== TG 51:4 ==

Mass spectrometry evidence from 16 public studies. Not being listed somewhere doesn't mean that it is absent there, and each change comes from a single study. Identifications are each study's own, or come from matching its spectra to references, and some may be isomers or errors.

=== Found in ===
blood serum (Homo sapiens) [4 studies]
blood plasma (Homo sapiens) [4 studies]
whole body (Anopheles coluzzii with Plasmodium falciparum) [1 study]
young adult (Caenorhabditis elegans) [1 study]
peripheral blood mononuclear cells (Homo sapiens) [1 study]
heart left ventricle (Homo sapiens) [1 study]
breast milk (Homo sapiens) [1 study]
esophageal squamous cell carcinoma cells (Homo sapiens) [1 study]
monocyte-derived macrophages (Homo sapiens with Mycobacterium tuberculosis) [1 study]
blood plasma (Mus musculus) [1 study]

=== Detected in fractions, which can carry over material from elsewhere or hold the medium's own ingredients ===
blood plasma, very-low-density lipoproteins (Homo sapiens) [1 study]